== Polar metabolites identified in cell pellets of cultured Microcystis phycospheres by reversed-phase LC-MS in negative mode ==

These cultures are Microcystis strains isolated from a bloom in a French pond. Each is grown non-axenically with its own community of associated bacteria in BG11 medium. Cell pellets were lyophilised, and the polar fraction of a biphasic extraction was analysed by reversed-phase LC-MS in negative ionisation mode. Signals from the cyanobacterium and from the accompanying bacteria cannot be told apart in this material.

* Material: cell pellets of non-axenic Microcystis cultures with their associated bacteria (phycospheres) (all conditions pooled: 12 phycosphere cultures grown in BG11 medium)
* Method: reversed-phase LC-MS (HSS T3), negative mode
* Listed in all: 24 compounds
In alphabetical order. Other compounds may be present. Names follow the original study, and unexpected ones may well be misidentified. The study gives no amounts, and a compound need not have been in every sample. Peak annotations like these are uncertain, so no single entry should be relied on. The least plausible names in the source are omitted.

ADP; ADP-ribose; Ala-Val; AMP; Arginine; Azelaic acid; Citric acid; dCMP; Ergothioneine; gamma-Glu-Phe; Gly-Tyr; GMP; Inosine; Malic acid.
N-Acetylglutamic acid; Phenyllactic acid; Pterin; Ribose 5-phosphate; Trehalose; Trp-Leu; UDP-glucose; UDP-N-acetylgalactosamine; UMP; Val-Phe.

The names span TCA cycle acids such as citrate and malate, nucleotides, and the nucleotide sugars UDP-glucose and UDP-N-acetylgalactosamine, which are precursors of cell-wall and extracellular polysaccharides. Trehalose, a common compatible solute in cyanobacteria, and ergothioneine, a sulfur-containing antioxidant that many cyanobacteria can make, were also identified. Several short dipeptides appear as well.